**3-Deoxy-D-manno-octulosonic acid**

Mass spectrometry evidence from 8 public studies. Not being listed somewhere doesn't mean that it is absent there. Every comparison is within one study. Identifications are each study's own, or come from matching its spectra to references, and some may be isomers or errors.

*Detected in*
• cecal contents (Mus musculus) — 2 studies
• cultured cells (Acidithiobacillus ferrooxidans) — 1 study
• leaf (Amaranthus caudatus) — 1 study
• leaf (Amaranthus cruentus) — 1 study
• leaf (Amaranthus hypochondriacus) — 1 study
• cultured cells (Escherichia coli) — 1 study
• cultured cells (Helicobacter pylori) — 1 study
• cultured cells (Pseudomonas aeruginosa) — 1 study

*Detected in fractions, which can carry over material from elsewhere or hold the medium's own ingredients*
• cultured cells, outer membrane vesicles (Escherichia coli) — 1 study